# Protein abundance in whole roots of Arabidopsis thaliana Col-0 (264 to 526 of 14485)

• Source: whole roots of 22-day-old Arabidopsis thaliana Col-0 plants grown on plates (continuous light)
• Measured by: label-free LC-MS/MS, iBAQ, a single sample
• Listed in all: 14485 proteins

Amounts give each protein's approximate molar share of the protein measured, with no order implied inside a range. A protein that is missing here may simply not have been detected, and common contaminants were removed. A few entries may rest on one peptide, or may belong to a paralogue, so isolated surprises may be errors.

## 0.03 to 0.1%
gene,name
AAE3,Oxalate--CoA ligase
ACBP6,Acyl-CoA-binding domain-containing protein 6
ACCT2,Acetyl-CoA acetyltransferase 2
ACLB-2,ATP-citrate synthase beta chain protein 2
ACO1,Aconitate hydratase 1
ACR12,ACT domain-containing protein ACR12
ADK2,Adenosine kinase 2
ALDH2C4,Aldehyde dehydrogenase family 2 member C4
ALDH7B4,Aldehyde dehydrogenase family 7 member B4
AMC4,Metacaspase-4
ASP1,"Aspartate aminotransferase, mitochondrial"
ASP2,"Aspartate aminotransferase, cytoplasmic isozyme 1"
ASP5,"Aspartate aminotransferase, chloroplastic"
At1g04040,At1g04040/F21M11_2
At1g04170,protein-synthesizing GTPase
At1g09640,Probable elongation factor 1-gamma 1
At1g09740,(thale cress) hypothetical protein
At1g10590,At1g10590/F20B24_1
At1g14810,Semialdehyde dehydrogenase family protein
At1g23190,"Probable phosphoglucomutase, cytoplasmic 1"
At1g24360,"3-oxoacyl-[acyl-carrier-protein] reductase, chloroplastic"
At1g52740,Probable histone H2A variant 3
At1g60710,Probable aldo-keto reductase 4
At1g73230,Nascent polypeptide-associated complex subunit beta
At2g20360,"NADH dehydrogenase [ubiquinone] 1 alpha subcomplex subunit 9, mitochondrial"
At2g21620,(thale cress) hypothetical protein
At2g21870,"Probable ATP synthase 24 kDa subunit, mitochondrial"
At2g30620,Histone H1.2
At2g36580,Pyruvate kinase
At3g11780,MD-2-related lipid recognition domain-containing protein / ML domain-containing protein
At3g13930,"Dihydrolipoyllysine-residue acetyltransferase component 2 of pyruvate dehydrogenase complex, mitochondrial"
At3g15090,AT3g15090/K15M2_24
At3g22845,Transmembrane emp24 domain-containing protein p24beta3
At3g23600,Dienelactone hydrolase domain-containing protein
At3g24170,"Glutathione reductase, cytosolic"
At3g47520,"Malate dehydrogenase, chloroplastic"
At3g48140,(thale cress) hypothetical protein
At3g52300,"ATP synthase subunit d, mitochondrial"
AT3G53990,
At3g55410,"2-oxoglutarate dehydrogenase, E1 subunit-like protein"
At4g02580,"NADH dehydrogenase [ubiquinone] flavoprotein 2, mitochondrial"
At4g10480,Nascent polypeptide-associated complex subunit alpha-like protein 4
At4g13860,RNA-binding (RRM/RBD/RNP motifs) family protein
AT4G14060,
At4g15390,HSR201 like protein
AT4G16450,
At4g23895,AT4G23895 protein
At4g24830,"Argininosuccinate synthase, chloroplastic"
At4g25900,glucose-6-phosphate 1-epimerase
At4g29270,Acid phosphatase
At4g31480,Coatomer subunit beta-1
At5g05010,Coatomer subunit delta
At5g08530,"NADH dehydrogenase [ubiquinone] flavoprotein 1, mitochondrial"
At5g11200,RNA helicase
At5g13450,"ATP synthase subunit O, mitochondrial"
At5g13850,Nascent polypeptide-associated complex subunit alpha-like protein 3
AT5G14030,
At5g19440,NAD-dependent epimerase/dehydratase domain-containing protein
At5g20950,Beta-D-glucan exohydrolase-like protein
At5g23830,MD-2-related lipid-recognition domain-containing protein
AT5G44020,
At5g55070,"Dihydrolipoyllysine-residue succinyltransferase component of 2-oxoglutarate dehydrogenase complex 1, mitochondrial"
AT5G56350,
ATJ3,Chaperone protein dnaJ 3
ATOZI1,
atpB,"ATP synthase subunit beta, chloroplastic"
AVP1,Pyrophosphate-energized vacuolar membrane proton pump 1
AXS2,UDP-D-apiose/UDP-D-xylose synthase 2
BAG7,BAG family molecular chaperone regulator 7
BTF3,Basic transcription factor 3
BTR1,Protein BTR1
CAD4,Cinnamyl alcohol dehydrogenase 4
CAM6,Calmodulin-6
CBR1,NADH--cytochrome b5 reductase 1
CBR2,NADH-cytochrome b5 reductase-like protein
CCaP1,Cytosolic calcium-binding protein 1
CCaP2,Cytosolic calcium-binding protein 2
CCT2,T-complex protein 1 subunit beta
CCT3,T-complex protein 1 subunit gamma
CCT4,T-complex protein 1 subunit delta
CCT6B,T-complex protein 1 subunit zeta 2
CCT7,T-complex protein 1 subunit eta
CCT8,T-complex protein 1 subunit theta
CHC2,Clathrin heavy chain 2
CHI1,Chalcone--flavanone isomerase 1
CLPC1,"Chaperone protein ClpC1, chloroplastic"
CNX1,Calnexin homolog 1
CPN20,"20 kDa chaperonin, chloroplastic"
CPN60A1,"Chaperonin 60 subunit alpha 1, chloroplastic"
CPN60B1,"Chaperonin 60 subunit beta 1, chloroplastic"
CRT1,Calreticulin-1
CSY4,"Citrate synthase 4, mitochondrial"
CWINV1,"Beta-fructofuranosidase, insoluble isoenzyme CWINV1"
CYC1-1,"Cytochrome c1 1, heme protein, mitochondrial"
CYP20-1,Peptidyl-prolyl cis-trans isomerase CYP20-1
CYP73A5,Trans-cinnamate 4-monooxygenase
CYSC1,"Bifunctional L-3-cyanoalanine synthase/cysteine synthase C1, mitochondrial"
CYTB5-E,Cytochrome b5 isoform E
DGR1,"Protein DUF642 L-GALACTONO-1,4-LACTONE-RESPONSIVE GENE 1"
DIM,Delta(24)-sterol reductase
DIR13,Dirigent protein 13
DIR20,Dirigent protein 20
E1 ALPHA,"Pyruvate dehydrogenase E1 component subunit alpha-1, mitochondrial"
EBP1,ERBB-3 BINDING PROTEIN 1
EMB1467,"NADH dehydrogenase [ubiquinone] iron-sulfur protein 1, mitochondrial"
ENO1,"Enolase 1, chloroplastic"
ENODL14,Early nodulin-like protein 14
ENODL15,Early nodulin-like protein 15
ENODL19,Early nodulin-like protein 19
ERD14,Dehydrin ERD14
FIB1,rRNA 2'-O-methyltransferase fibrillarin 1
FKBP15-1,Peptidyl-prolyl cis-trans isomerase FKBP15-1
FKBP62,Peptidyl-prolyl cis-trans isomerase FKBP62
FLA2,Fasciclin-like arabinogalactan protein 2
FLA8,Fasciclin-like arabinogalactan protein 8
GAD2,Glutamate decarboxylase 2
GAMMACA3,"Gamma carbonic anhydrase 3, mitochondrial"
GAMMACAL1,"Gamma carbonic anhydrase-like 1, mitochondrial"
GAPCP1,"Glyceraldehyde-3-phosphate dehydrogenase GAPCP1, chloroplastic"
GDCST,"Aminomethyltransferase, mitochondrial"
GDH1,Glutamate dehydrogenase 1
GDI1,Guanosine nucleotide diphosphate dissociation inhibitor 1
GLL23,Inactive GDSL esterase/lipase-like protein 23
GLP5A,Germin-like protein subfamily 1 member 20
GLY3,"Persulfide dioxygenase ETHE1 homolog, mitochondrial"
GPX6,"Probable phospholipid hydroperoxide glutathione peroxidase 6, mitochondrial"
GRF10,14-3-3-like protein GF14 epsilon
GRXC4,Glutaredoxin-C4
GSH1,"Glutamate--cysteine ligase, chloroplastic"
GSL-OH,Probable 2-oxoacid dependent dioxygenase
GSTF6,Glutathione S-transferase F6
GSTU13,Glutathione S-transferase U13
GSTU20,Glutathione S-transferase U20
HAC1,"Protein HIGH ARSENIC CONTENT 1, mitochondrial"
HINT1,Adenylylsulfatase HINT1
HS1,Stress-response A/B barrel domain-containing protein HS1
HSP70-14,Heat shock 70 kDa protein 14
HSP70-3,Heat shock 70 kDa protein 3
HSP70-9,"Heat shock 70 kDa protein 9, mitochondrial"
IGMT5,Indole glucosinolate O-methyltransferase 5
IIL1,"3-isopropylmalate dehydratase large subunit, chloroplastic"
IMDH1,"3-isopropylmalate dehydrogenase 1, chloroplastic"
KAB1,Probable voltage-gated potassium channel subunit beta
KAS1,"3-oxoacyl-[acyl-carrier-protein] synthase I, chloroplastic"
KTI4,Kunitz trypsin inhibitor 4
LACS4,Long chain acyl-CoA synthetase 4
LAP1,Leucine aminopeptidase 1
LPD1,"Dihydrolipoyl dehydrogenase 1, mitochondrial"
LRX3,Leucine-rich repeat extensin-like protein 3
MDAR1,"Monodehydroascorbate reductase 1, peroxisomal"
MOD1,"Enoyl-[acyl-carrier-protein] reductase [NADH], chloroplastic"
MS2,5-methyltetrahydropteroyltriglutamate--homocysteine methyltransferase 2
MTHFR1,Methylenetetrahydrofolate reductase (NADH) 1
MUR1,"GDP-mannose 4,6 dehydratase 2"
NDPK3,"Nucleoside diphosphate kinase III, chloroplastic/mitochondrial"
NIR1,"Ferredoxin--nitrite reductase, chloroplastic"
NRS/ER,"Bifunctional dTDP-4-dehydrorhamnose 3,5-epimerase/dTDP-4-dehydrorhamnose reductase"
NSP2,Thiohydroximate-O-sulfate sulfur/sulfate-lyase (nitrile-forming) NSP2
NTF2B,Nuclear transport factor 2B
OASB,"Cysteine synthase, chloroplastic/chromoplastic"
OEP163,"Outer envelope pore protein 16-3, chloroplastic/mitochondrial"
OST48,Dolichyl-diphosphooligosaccharide--protein glycosyltransferase 48 kDa subunit
PAB1,Proteasome subunit alpha type-2-A
PAE1,Proteasome subunit alpha type-5-A
PAF1,Proteasome subunit alpha type-1-A
PAG1,Proteasome subunit alpha type-3
PAL1,Phenylalanine ammonia-lyase 1
PAP26,Bifunctional purple acid phosphatase 26
PATL2,Patellin-2
PBA1,Proteasome subunit beta type-6
PBD2,Proteasome subunit beta type-2-B
PBF1,Proteasome subunit beta type-1
PBG1,Proteasome subunit beta type-4
PCNA,Proliferating cellular nuclear antigen 1
PDIL1-2,Protein disulfide isomerase-like 1-2
PDIL1-4,Protein disulfide isomerase-like 1-4
PDIL2-1,Protein disulfide-isomerase like 2-1
PED1,"3-ketoacyl-CoA thiolase 2, peroxisomal"
PER16,Peroxidase 16
PER2,
PER37,Peroxidase 37
PER39,Peroxidase 39
PER44,Peroxidase 44
PER72,Peroxidase 72
PFP-BETA1,Pyrophosphate--fructose 6-phosphate 1-phosphotransferase subunit beta 1
PGDH1,"D-3-phosphoglycerate dehydrogenase 1, chloroplastic"
PGIP1,Polygalacturonase inhibitor 1
PGK1,"Phosphoglycerate kinase 1, chloroplastic"
PHB3,"Prohibitin-3, mitochondrial"
PIN1,Peptidyl-prolyl cis-trans isomerase Pin1
PIP2-1,Aquaporin PIP2-1
PIP2-4,Probable aquaporin PIP2-4
POP2,"Gamma-aminobutyrate transaminase POP2, mitochondrial"
PPC1,Phosphoenolpyruvate carboxylase 1
PRXIIE,"Peroxiredoxin-2E, chloroplastic"
PUMP1,Mitochondrial uncoupling protein 1
PYD1,"Dihydropyrimidine dehydrogenase (NADP(+)), chloroplastic"
QCR9,"Cytochrome b-c1 complex subunit 9, mitochondrial"
RABH1B,Ras-related protein RABH1b
RACK1C,Small ribosomal subunit protein RACK1x
RD19A,Cysteine protease RD19A
RD21B,Probable cysteine protease RD21B
RFNR1,"Ferredoxin--NADP reductase, root isozyme 1, chloroplastic"
RFNR2,"Ferredoxin--NADP reductase, root isozyme 2, chloroplastic"
RICE1,Protein RISC-INTERACTING CLEARING 3'-5' EXORIBONUCLEASE 1
RIDA,"Reactive Intermediate Deaminase A, chloroplastic"
ROSY1,MD-2-related lipid-recognition protein ROSY1
RPL10AA,Large ribosomal subunit protein uL1z
RPL12B,Large ribosomal subunit protein uL11y
RPL13AA,Large ribosomal subunit protein uL13z
RPL19A,Large ribosomal subunit protein eL19x
RPL22B,Large ribosomal subunit protein eL22z
RPL28C,Large ribosomal subunit protein eL28y
RPL30B,Large ribosomal subunit protein eL30y
RPL34A,Large ribosomal subunit protein eL34z
RPL34B,Large ribosomal subunit protein eL34y
RPL35A,Large ribosomal subunit protein uL29z
RPL4A,Large ribosomal subunit protein uL4z
RPL7B,Large ribosomal subunit protein uL30y
RPN11,26S proteasome non-ATPase regulatory subunit 14 homolog
RPN2,Dolichyl-diphosphooligosaccharide--protein glycosyltransferase subunit 2
RPP2B,Large ribosomal subunit protein P2y
RPS11C,Small ribosomal subunit protein uS17x
RPS14A,Small ribosomal subunit protein uS11z
RPS19A,Small ribosomal subunit protein eS19z
RPS20B,Small ribosomal subunit protein uS10y
RPS26B,Small ribosomal subunit protein eS26z
RPS27B,Small ribosomal subunit protein eS27y
RPS2B,Small ribosomal subunit protein uS5y/uS5u/uS5v
RPS3A,Small ribosomal subunit protein uS3z
RPS7A,Small ribosomal subunit protein eS7z
RPT1A,26S proteasome regulatory subunit 7 homolog A
RPT6A,26S proteasome regulatory subunit 8 homolog A
RTNLB1,Reticulon-like protein B1
RTNLB2,Reticulon-like protein B2
SAM1,S-adenosylmethionine synthase 1
SAR1A,Small COPII coat GTPase SAR1A
SBT1.8,Subtilisin-like protease SBT1.8
SDH6,"Succinate dehydrogenase subunit 6, mitochondrial"
SMD1B,Small nuclear ribonucleoprotein SmD1b
SPDSYN1,Spermidine synthase 1
SSL12,Protein STRICTOSIDINE SYNTHASE-LIKE 12
STR16,"Thiosulfate sulfurtransferase 16, chloroplastic"
THFS,Formate--tetrahydrofolate ligase
TIF3F1,Eukaryotic translation initiation factor 3 subunit F
TIF3I1,Eukaryotic translation initiation factor 3 subunit I
TIF3K1,Eukaryotic translation initiation factor 3 subunit K
TIL,Temperature-induced lipocalin-1
TIM,"Triosephosphate isomerase, chloroplastic"
TIP2-2,Probable aquaporin TIP2-2
TRX5,Thioredoxin H5
TSN1,Ribonuclease TUDOR 1
TUBA3,
TUBB4,Tubulin beta-4 chain
UBC10,Ubiquitin-conjugating enzyme E2 10
UCR1-1,"Cytochrome b-c1 complex subunit Rieske-1, mitochondrial"
UCRY,"Cytochrome b-c1 complex subunit 10, mitochondrial"
UGD2,UDP-glucose 6-dehydrogenase 2
UGP1,UTP--glucose-1-phosphate uridylyltransferase 1
VHA-a3,V-type proton ATPase subunit a3
VHA-C,V-type proton ATPase subunit C
VHA-E1,V-type proton ATPase subunit E1
XTH4,Xyloglucan endotransglucosylase/hydrolase protein 4